# Pro-Phe

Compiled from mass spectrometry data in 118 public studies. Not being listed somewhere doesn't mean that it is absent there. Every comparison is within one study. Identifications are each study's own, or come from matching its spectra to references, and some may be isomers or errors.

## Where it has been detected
- feces (Mus musculus)  10 studies
- feces (Homo sapiens)  7 studies
- blood serum (Homo sapiens)  5 studies
- blood serum (Rattus norvegicus)  4 studies
- blood plasma (Homo sapiens)  3 studies
- colon (Mus musculus)  3 studies
- intestinal contents (Larimichthys crocea)  2 studies
- colon contents (Mus musculus)  2 studies
- longissimus dorsi muscle (Ovis aries)  2 studies
- cultured cells (Staphylococcus aureus)  2 studies
- salivary gland (Aedes aegypti)  1 study
- whole body (Anopheles coluzzii with Plasmodium falciparum)  1 study
- polyp (Aurelia coerulea)  1 study
- polyp (Aurelia coerulea with Bacillus paramycoides)  1 study
- leaf (Avena sativa)  1 study
- coelomic fluid (Azumapecten farreri)  1 study
- midgut (Bombyx mori)  1 study
- jejunal contents (Bos grunniens)  1 study
- jejunal contents (Bos taurus)  1 study
- feces (Bos taurus)  1 study
- skeletal muscle (Capra hircus)  1 study
- rumen fluid (Capra hircus)  1 study
- seed (Chenopodium album)  1 study
- seed (Chenopodium quinoa)  1 study
- intestinal contents (Cyprinus carpio)  1 study
- larva (Danio rerio)  1 study
- mycelium (Diaporthe nobilis with Bacillus velezensis)  1 study
- intestine (Eleutheronema tetradactylum)  1 study
- liver (Eleutheronema tetradactylum)  1 study
- biofilm (Enterococcus faecalis)  1 study
- cultured cells (Escherichia coli)  1 study
- cecal contents (Gallus gallus)  1 study
- cecum (Gallus gallus)  1 study
- jejunal contents (Gallus gallus)  1 study
- leaf (Ginkgo biloba)  1 study
- mycelium (Glomerella cingulata)  1 study
- cultured cells (Hannaella zeae)  1 study
- liver (Homo sapiens)  1 study
- colorectal tumor (Homo sapiens)  1 study
- saliva (Homo sapiens)  1 study
- diabetic foot ulcer (Homo sapiens with Staphylococcus aureus)  1 study
- cultured cells (Komagataella phaffii)  1 study
- bud (Lycium barbarum)  1 study
- hepatopancreas (Macrobrachium rosenbergii)  1 study
- cultured cells (Microcystis aeruginosa)  1 study
- intestinal contents (Micropterus salmoides)  1 study
- cecal contents (Mus musculus)  1 study
- blood serum (Mus musculus)  1 study
- hepatocellular carcinoma (Mus musculus)  1 study
- blood plasma (Mus musculus)  1 study
- gastrocnemius muscle (Mus musculus)  1 study
- intestinal contents (Mus musculus)  1 study
- intestinal contents (Mus musculus with Escherichia coli)  1 study
- NIH-3T3 cells (Mus musculus)  1 study
- bone marrow-derived macrophages (Mus musculus)  1 study
- leaf (Nicotiana tabacum)  1 study
- root (Nicotiana tabacum)  1 study
- longissimus dorsi muscle (Oryctolagus cuniculus)  1 study
- rumen fluid (Ovis aries)  1 study
- colonic contents (Ovis aries)  1 study
- feces (Ovis aries)  1 study
- cultured cells (Pasteurella multocida)  1 study
- mycelium (Penicillium italicum)  1 study
- cecal contents (Rattus norvegicus)  1 study
- colon (Rattus norvegicus)  1 study
- feces (Rattus norvegicus)  1 study
- cultured cells (Salmonella enterica)  1 study
- intestine (Seriola dumerili)  1 study
- liver (Silurus meridionalis)  1 study
- intestinal contents (Siniperca chuatsi)  1 study
- leaf (Solanum tuberosum)  1 study
- shoot (Solanum tuberosum)  1 study
- root (Sorghum bicolor)  1 study
- cultured cells (Streptomyces ambofaciens)  1 study
- cultured cells (Streptomyces clavuligerus)  1 study
- colon contents (Sus scrofa)  1 study
- cultured cells (Trichosporon asahii)  1 study
- mycelium (Verticillium dahliae)  1 study
- leaf (Zea mays)  1 study

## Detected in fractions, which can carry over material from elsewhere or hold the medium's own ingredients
- cultured cells, culture medium (Saccharomyces cerevisiae)  2 studies
- cultured cells, culture medium (Akkermansia muciniphila)  1 study
- cell suspension culture, soluble fraction (Arabidopsis thaliana)  1 study
- flower, culture medium (Dendrobium officinale)  1 study
- cultured cells, culture medium (Enterococcus faecium)  1 study
- cultured cells, culture medium (Lacticaseibacillus rhamnosus)  1 study
- cultured cells, culture medium (Limosilactobacillus fermentum)  1 study
- root, root exudates (Musa acuminata)  1 study
- cultured cells, culture medium (Myxococcus xanthus)  1 study
- cultured cells, culture medium (Rhizopus microsporus)  1 study
- cultured cells, culture medium (Saccharomyces cerevisiae with Weissella confusa)  1 study
- cultured cells, culture medium (Weissella confusa)  1 study

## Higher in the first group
- conditioned MRS medium of Lacticaseibacillus rhamnosus M2b cultures; uric acid (6400 µmol/L, 48 h) vs MRS medium alone: 2.8x (n=6)
- Salmonella enterica serovar Typhimurium CICC21484 cells grown in LB to exponential phase; sarafloxacin-resistant vs susceptible strain evolved from the same parent: 3x (n=6)
- embryos of developing Juglans mandshurica fruit; 50 vs 30 days after pollination: 1.9x (n=3)
- leaves of Zea mays B73 seedlings; 48 h re-watering vs 96 h PEG-6000 osmotic stress: 3.2x (n=3)

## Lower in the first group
- conditioned MRS culture medium of Limosilactobacillus fermentum strain M5e grown anaerobically; 6400 µmol/L uric acid (48 h) vs plain MRS medium: 1.6x (n=3)
- Staphylococcus aureus ATCC 13565 cells grown in tryptic soy broth to mid-exponential phase; β-eudesmol (0.5x MIC, 2 h) vs DMSO vehicle: 1.5x (n=3)
- Trichosporon asahii yeast cells cultured in YPD medium; fluconazole-resistant vs fluconazole-sensitive strain, both untreated: quantified only in sensitive untreated (n=6)
- jejunal contents of 21-day-old Bamei suckling piglets; early supplementary milk replacer vs sow's milk only: 1.9x (n=17)
- leaves of Zea mays B73 seedlings; PEG-6000 osmotic stress (48 h) vs before treatment: 2.5x (n=3)
- leaves of Zea mays B73 seedlings; PEG-6000 osmotic stress (96 h) vs before treatment: 3.3x (n=3)